**Metabolites detected in seeds of ripe yellow pepper fruit (positive ion mode)**

Seeds were collected from Capsicum annuum fruits at full yellow ripeness and extracted for untargeted LC-MS metabolomics. Pepper seeds develop attached to the placenta, the inner tissue where capsaicinoids are produced.

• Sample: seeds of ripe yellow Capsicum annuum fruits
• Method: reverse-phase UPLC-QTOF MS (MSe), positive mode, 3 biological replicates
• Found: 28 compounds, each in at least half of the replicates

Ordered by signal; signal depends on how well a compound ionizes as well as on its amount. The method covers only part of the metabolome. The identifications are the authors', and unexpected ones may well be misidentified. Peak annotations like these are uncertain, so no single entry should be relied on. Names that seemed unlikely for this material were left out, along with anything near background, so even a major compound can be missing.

LPC 16:0; LPC 18:2; LPC 18:1; Dihydrocapsaicin; DG 16:0_18:3; DG 18:2_18:3; MG 18:2; LPE 16:0; Homodihydrocapsaicin; Nordihydrocapsaicin; MGDG 18:3_18:3; Pipecolic acid; Phenylalanine; LPE 18:0; N-cis-Feruloyltyramine; 9,10,13-TriHOME; Capsidiol; Arginine; LPC 18:3; Capsaicin glucoside; Apigenin; Arg-Ile; Phe-Ile; Capsicoside C3; Thr-Trp; Biotin.
Leu-Leu; Ala-Leu.

Lysophosphatidylcholines with palmitic, linoleic and oleic acid chains dominate this tissue. Capsaicinoids such as dihydrocapsaicin are also present; because seeds sit directly on the placenta, some of this signal may come from placental material adhering to them.